Title: Free fatty acids in caecal content of male C57BL/6J mice on normal chow

Caecal content was collected from young male C57BL/6J mice kept on a standard chow diet for eight weeks. It served as the control group in a study of how high-fat feeding and bile acids reshape the gut microbiome. Caecal content is a mix of undigested food, host secretions and a dense bacterial community, so its free fatty acids come from both diet and microbes. They were measured with a targeted liquid chromatography–mass spectrometry assay for medium- and long-chain free fatty acids.

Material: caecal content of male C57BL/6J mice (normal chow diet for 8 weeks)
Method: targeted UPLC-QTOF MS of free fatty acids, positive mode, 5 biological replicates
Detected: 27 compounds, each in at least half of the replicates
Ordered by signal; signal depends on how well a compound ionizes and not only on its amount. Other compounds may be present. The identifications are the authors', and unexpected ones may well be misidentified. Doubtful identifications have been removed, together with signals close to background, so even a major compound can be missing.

rank	metabolite	seen in
1	Lauric acid	5/5
2	Palmitic acid	5/5
3	Myristic acid	5/5
4	FA 18:1	5/5
5	Stearic acid	5/5
6	Palmitoleic acid	5/5
7	Capric acid	5/5
8	Elaidic acid	5/5
9	Arachidic acid	5/5
10	12-Methyltetradecanoic acid	5/5
11	FA 20:1	5/5
12	Caprylic acid	5/5
13	Pentadecanoic acid	5/5
14	Heptadecanoic acid	5/5
15	Lignoceric acid	5/5
16	12-Methyltridecanoic acid	5/5
17	Behenic acid	3/5
18	Erucic acid	5/5
19	Nonadecanoic acid	5/5
20	Myristoleic acid	5/5
21	Isopalmitic acid	5/5
22	Methylhexadecanoic acid	5/5
23	FA 19:1	5/5
24	14-Methylhexadecanoic acid	5/5
25	16-Methylheptadecanoic acid	5/5
26	Palmitelaidic acid	5/5
27	FA 24:1	3/5

Saturated straight-chain acids (lauric, palmitic, myristic, stearic) and an 18:1 species give the strongest signals. Several branched-chain acids are detected, including 12-methyltetradecanoic (anteiso-15:0) and 14-methylhexadecanoic (anteiso-17:0), along with odd-chain pentadecanoic and heptadecanoic acids. These are typical of bacterial membrane lipids. Ionization efficiency differs between compounds, so the ranking need not match molar amounts.